**Gb3 18:1;O2/16:0**

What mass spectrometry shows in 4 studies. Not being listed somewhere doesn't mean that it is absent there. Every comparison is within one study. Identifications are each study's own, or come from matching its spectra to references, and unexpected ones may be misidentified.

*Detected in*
- blood plasma (Homo sapiens); 1 study
- blood serum (Homo sapiens); 1 study
- abdominal subcutaneous adipose tissue (Sus scrofa); 1 study
- perivascular adipose tissue (Sus scrofa); 1 study
- bone marrow adipose tissue (Sus scrofa); 1 study
- mesenteric adipose tissue (Sus scrofa); 1 study
- epicardial adipose tissue (Sus scrofa); 1 study
- omental adipose tissue (Sus scrofa); 1 study
- subcutaneous adipose tissue (Sus scrofa); 1 study
- intermuscular adipose tissue (Sus scrofa); 1 study
- mammary adipose tissue (Sus scrofa); 1 study
- pericardial adipose tissue (Sus scrofa); 1 study
- perirenal adipose tissue (Sus scrofa); 1 study
- spleen-associated adipose tissue (Sus scrofa); 1 study

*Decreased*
- chick CAM engraftment vs ex vivo slice culture, day 9 [human primary triple-negative breast cancer patient-derived xenograft tumour tissue]: 2.6-fold (n=3)